# Small molecules and lipids in serum of healthy women, HILIC LC-MS positive mode

Fasting morning serum from healthy women, recruited as controls for a breast cancer study, was extracted with acetonitrile and methanol. Extracts were profiled by hydrophilic-interaction chromatography with high-resolution mass spectrometry in positive ion mode, which picks up choline-containing lipids, amino acids and acylcarnitines well.

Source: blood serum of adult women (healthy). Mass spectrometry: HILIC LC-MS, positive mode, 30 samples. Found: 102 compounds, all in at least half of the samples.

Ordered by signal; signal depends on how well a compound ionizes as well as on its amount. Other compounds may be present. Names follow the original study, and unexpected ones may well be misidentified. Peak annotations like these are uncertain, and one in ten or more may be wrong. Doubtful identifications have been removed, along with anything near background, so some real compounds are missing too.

molecule,seen_in
LPC 16:0,30/30
Carnitine,30/30
SM 18:1;O2/16:0,30/30
LPC 18:2,30/30
PC 16:0_22:5,30/30
PC 16:0_20:3,30/30
PC 16:0_22:6,30/30
LPC 18:1,30/30
Betaine,30/30
Proline,30/30
PC P-18:0/20:4,30/30
Creatine,30/30
Arginine,30/30
Choline,30/30
LPC 20:4,30/30
PC 14:0_18:1,30/30
PE P-18:0_20:4,30/30
Isoleucine,30/30
Glutamine,30/30
PC 16:0_16:0,30/30
SM 18:1;O2/18:1,30/30
PC P-16:0_18:1,30/30
PE P-16:0/22:5,30/30
LPC 20:3,30/30
PC 18:1_22:6,30/30
LPC 18:3,30/30
PE P-16:0_20:4,30/30
Phenylalanine,30/30
CAR 10:0,30/30
PE P-18:0_22:6,30/30
PC P-18:0/22:6,30/30
SM 18:1;O2/14:0,30/30
LPC 16:1,30/30
PC P-18:0/22:5,30/30
CAR 3:0,30/30
SM 18:1;O2/22:0,30/30
CAR 8:0,30/30
PC 14:0_16:0,30/30
LPC 17:0,30/30
SM 18:1;O2/20:0,30/30
LPC 22:6,30/30
Histidine,30/30
Taurine,30/30
Trimethylamine N-oxide,30/30
SM 18:1;O2/24:1,30/30
3-Methylhistidine,30/30
LPE 18:2,30/30
PC 15:0_18:1,30/30
CAR 18:1,30/30
PE P-18:0/22:4,30/30
CAR 4:0,30/30
LPC O-16:1,30/30
CAR 2:0,30/30
ADMA,30/30
LPC 14:0,30/30
LPE 18:0,30/30
CAR 18:2,30/30
PE P-18:0_18:2,30/30
CAR 16:0,30/30
Cer 18:1;O2/16:0,30/30
LPE 20:4,30/30
Glycerophosphocholine,30/30
LPE 16:0,30/30
2-Methylbutyrylcarnitine,30/30
4-Guanidinobutanoic acid,30/30
Tryptophan,30/30
Methionine,30/30
1-Methyladenosine,30/30
Lysine,30/30
CAR 12:0,30/30
LPC 20:2,30/30
LPE 18:1,30/30
Homoarginine,30/30
Threonine,30/30
Citrulline,30/30
CAR 18:0,30/30
N1-Methyl-4-pyridone-3-carboxamide,30/30
Guanidoacetic acid,30/30
Trigonelline,30/30
Oleoyl ethanolamide,30/30
N-Acetylarginine,30/30
Ornithine,30/30
Leu-Phe,30/30
CAR 16:1,30/30
Nicotinamide,30/30
Pro-Hyp,30/30
Methylimidazoleacetic acid,30/30
LacCer 18:1;O2/16:0,30/30
4-Pyridoxic acid,30/30
N-Acetylputrescine,30/30
Palmitoylethanolamide,28/30
Glutamic acid,30/30
Tyrosine,30/30
N-Acetylornithine,30/30
Inosine,30/30
N4-Acetylcytidine,30/30
PI 18:1_18:1,30/30
Leu-Val,30/30
Butyrylglycine,30/30
Sphinganine,30/30
LPE 16:1,30/30
"N2,N2-Dimethylguanosine",30/30

Choline-containing lipids dominate, led by lysophosphatidylcholine 16:0, with phosphatidylcholines and sphingomyelins close behind. These are the main phospholipids of circulating lipoproteins. Free carnitine, betaine, proline and creatine are the most prominent small polar compounds, and a series of short- to long-chain acylcarnitines appears further down.